Sangiovese red wines from Tuscany compared with Sangiovese from Romagna, negative-ion LC-MS

Young Sangiovese wines from the 2016 vintage were collected from wineries in two production areas, Tuscany and Emilia-Romagna. All were made in stainless steel, sampled before malolactic fermentation and kept away from oak. The wines were profiled by untargeted reversed-phase LC-MS in negative mode in one batch. Because the wines come from different vineyards and wineries, differences between the areas reflect local winemaking practice as well as vineyard site.

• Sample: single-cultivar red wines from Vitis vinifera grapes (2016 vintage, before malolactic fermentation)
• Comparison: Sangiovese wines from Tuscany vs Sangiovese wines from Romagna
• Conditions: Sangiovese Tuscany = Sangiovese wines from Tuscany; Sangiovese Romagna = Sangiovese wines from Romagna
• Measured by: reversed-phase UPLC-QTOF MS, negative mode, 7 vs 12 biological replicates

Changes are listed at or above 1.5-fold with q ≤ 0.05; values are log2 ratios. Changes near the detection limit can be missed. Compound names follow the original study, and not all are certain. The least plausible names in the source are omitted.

Of 63 compounds tested, 6 were higher and 7 lower in “Sangiovese Tuscany” than in “Sangiovese Romagna”.

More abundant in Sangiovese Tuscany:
Epigallocatechin 4beta-sulfonate: +3.7, 7/7 agree; Proanthocyanidin 4beta-sulfonate (catechin-gallocatechin): +2.8, 7/7 agree; Prodelphinidin 4beta-sulfonate (gallocatechin-gallocatechin): +2.5, 7/7 agree; Procyanidin B2 4beta-sulfonate: +2.5, 7/7 agree; Tryptophol 2-sulfonate: +1.7, 7/7 agree; Abscisic acid: +0.7, 7/7 agree.

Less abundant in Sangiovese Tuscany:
Caftaric acid sulfonate: -3.6, 6/7 agree; Kaempferol: -3.5, 7/7 agree; Isorhamnetin 3-O-glucoside: -2.9, 5/6 agree; Astragalin: -1.8, 6/7 agree; Myricetin 3-glucoside: -1.7, 6/7 agree; Pantothenic acid: -0.6, 7/7 agree; Indolelactic acid glucoside: -0.6, 7/7 agree.

Most of the compounds higher in the Tuscan wines are flavan-3-ols and proanthocyanidins carrying a 4β-sulfonate group. These adducts form when sulfur dioxide reacts with tannins, so their levels may track how and when each winery added sulfite rather than the grapes themselves. Kaempferol and several flavonol glycosides were lower in the Tuscan wines.